**HexCer 36:1;O2**

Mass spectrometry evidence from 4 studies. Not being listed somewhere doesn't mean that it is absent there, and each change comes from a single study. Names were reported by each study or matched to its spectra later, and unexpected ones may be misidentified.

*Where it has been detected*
* heart left ventricle (Homo sapiens): 1 study
* breast milk (Homo sapiens): 1 study
* gastrocnemius muscle (Mus musculus): 1 study
* brown adipose tissue (Mus musculus): 1 study